== Dehydroepiandrosterone sulfate ==

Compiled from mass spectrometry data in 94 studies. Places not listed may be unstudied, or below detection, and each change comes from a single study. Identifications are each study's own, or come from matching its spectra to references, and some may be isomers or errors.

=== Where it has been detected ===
- blood plasma (Homo sapiens) [38 studies]
- blood serum (Homo sapiens) [27 studies]
- urine (Homo sapiens) [9 studies]
- feces (Homo sapiens) [5 studies]
- breast milk (Homo sapiens) [2 studies]
- myometrium (Homo sapiens) [1 study]
- colostrum (Homo sapiens) [1 study]
- blood (Homo sapiens) [1 study]
- diabetic foot ulcer (Homo sapiens with Staphylococcus aureus) [1 study]
- colon (Homo sapiens) [1 study]
- left atrial appendage (Homo sapiens) [1 study]
- tear fluid (Homo sapiens) [1 study]
- seminal plasma (Homo sapiens) [1 study]
- kidney (Homo sapiens) [1 study]
- bronchial epithelial lining fluid (Homo sapiens) [1 study]
- sputum (Homo sapiens) [1 study]
- skin (Homo sapiens) [1 study]
- meconium (Homo sapiens) [1 study]
- blood plasma (Homo sapiens with Trypanosoma brucei) [1 study]
- uterine fluid (Homo sapiens) [1 study]
- semen (Homo sapiens) [1 study]
- follicular fluid (Homo sapiens) [1 study]
- pancreas (Homo sapiens) [1 study]
- colon (Macaca fascicularis) [1 study]

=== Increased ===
- men vs women — blood plasma of adults from an aging cohort — 1.6x (n=179)
- men vs women — urine of healthy human adults — 3.8x (n=83)

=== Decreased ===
- hepatocellular carcinoma vs healthy donors — human blood plasma — 1.9x (n=35)
- transplant recipients without GVHD (day 90) vs healthy sibling donors — human EDTA blood plasma from adults in HLA-identical sibling stem cell transplant pairs — 1.6x (n=30)
- transplant recipients at acute GVHD onset vs healthy sibling donors — human EDTA blood plasma from adults in HLA-identical sibling stem cell transplant pairs — 2.4x (n=26)
- DT-109 vs vehicle, both on NASH diet — blood plasma of male obese cynomolgus monkeys fed a NASH-inducing diet — 3.5x (n=5)
- castration-resistant vs hormone-sensitive prostate cancer — blood serum of men with prostate cancer — 4.5x (n=6)
- end-stage renal disease vs healthy — blood serum of adults — 1.8x (n=68)
- ccRCC tumour vs adjacent normal kidney — surgically resected human kidney tissue from clear cell renal cell carcinoma patients — 2.8x (n=11)